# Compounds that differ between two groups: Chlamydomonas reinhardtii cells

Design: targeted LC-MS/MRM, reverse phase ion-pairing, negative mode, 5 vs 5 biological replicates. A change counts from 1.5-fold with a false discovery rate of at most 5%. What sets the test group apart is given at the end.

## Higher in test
UDP-glucose: 4x, 5/5 agree, q=0.0002; Cystine: 2.2x, 5/5 agree, q=0.0004; Mannose 1-phosphate or Glucose 1-phosphate: 2x, 5/5 agree, q=0.01.

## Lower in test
ADP-glucose: 7.3x, 5/5 agree, q=0.0007; Glutamic acid: 4.4x, 5/5 agree, q=2e-05; NAD+: 3.7x, 5/5 agree, q=2e-05; Glutathione disulfide: 3.6x, 5/5 agree, q=0.0002; Tryptophan: 3.2x, 5/5 agree, q=0.0001; Aspartic acid: 3.1x, 5/5 agree, q=2e-05; Asparagine: 2.7x, 5/5 agree, q=0.0001; NADP+: 2.4x, 5/5 agree, q=0.01; NADH: 2.3x, 5/5 agree, q=0.003; 6-Phosphogluconic acid: 2.3x, 5/5 agree, q=0.03; Leucine or Isoleucine: 2x, 5/5 agree, q=0.0001; Serine: 1.9x, 5/5 agree, q=0.0003; Histidine: 1.9x, 5/5 agree, q=0.0007; Glucose: 1.8x, 4/5 agree, q=0.03; Sucrose: 1.8x, 5/5 agree, q=0.01; Threonine: 1.8x, 5/5 agree, q=0.0008; 2-Oxoglutaric acid: 1.8x, 5/5 agree, q=0.003; Tyrosine: 1.6x, 5/5 agree, q=0.002; Succinic acid: 1.5x, 5/5 agree, q=0.05.

The comparison: vip1-1 mutant vs wild type, both after 14-day nutrient starvation. Chlamydomonas reinhardtii wild type and the vip1-1 mutant were both kept for 14 days without fresh medium, leading to prolonged nutrient starvation. VIP1 makes inositol pyrophosphates, and the mutant has an altered profile of these signalling molecules, which are linked to phosphate and nitrogen responses. Metabolites were measured by targeted ion-pair LC-MS/MS and normalized to dry weight.

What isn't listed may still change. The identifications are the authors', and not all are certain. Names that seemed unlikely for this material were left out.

The two nucleotide sugars move in opposite directions: UDP-glucose is higher in the mutant, while ADP-glucose, the precursor of starch, is much lower. Nitrogen-related amino acids are also lower in the mutant, including glutamate, aspartate and asparagine, as are NAD+, NADH, NADP+ and tryptophan. Only one mutant line was compared.